# Gln-Glu

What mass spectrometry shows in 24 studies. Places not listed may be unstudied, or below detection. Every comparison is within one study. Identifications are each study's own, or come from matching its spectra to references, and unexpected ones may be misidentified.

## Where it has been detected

• liver (Eleutheronema tetradactylum) [2 studies]
• liver (Mus musculus) [2 studies]
• intestinal contents (Acrossocheilus fasciatus) [1 study]
• leaf (Arabidopsis thaliana) [1 study]
• leaf (Arabidopsis thaliana with Pseudomonas syringae) [1 study]
• fruiting body (Auricularia heimuer) [1 study]
• intestinal contents (Cyprinus carpio) [1 study]
• larva (Danio rerio) [1 study]
• head (Drosophila melanogaster) [1 study]
• brain (Eleutheronema tetradactylum) [1 study]
• blood serum (Homo sapiens) [1 study]
• saliva (Homo sapiens) [1 study]
• tear fluid (Homo sapiens) [1 study]
• feces (Homo sapiens) [1 study]
• intestinal contents (Micropterus salmoides) [1 study]
• colon contents (Mus musculus) [1 study]
• blood serum (Mus musculus) [1 study]
• feces (Mus musculus) [1 study]
• longissimus dorsi muscle (Ovis aries) [1 study]
• intestinal contents (Siniperca chuatsi) [1 study]
• mycelium (Verticillium dahliae) [1 study]

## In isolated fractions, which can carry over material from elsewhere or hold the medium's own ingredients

• cell suspension culture, soluble fraction (Arabidopsis thaliana) [1 study]
• synthetic bacterial community culture, culture medium (microbial community) [1 study]

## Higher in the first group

• high-fat diet vs control diet, in intestinal contents of largemouth bass (Micropterus salmoides): 2.6× (n=6)
• Malus hupehensis leaf extract (1.68 g/kg, 10 days) vs saline, both with carbon tetrachloride-induced liver injury, in liver of male C57BL/6J mice: 1.8× (n=7)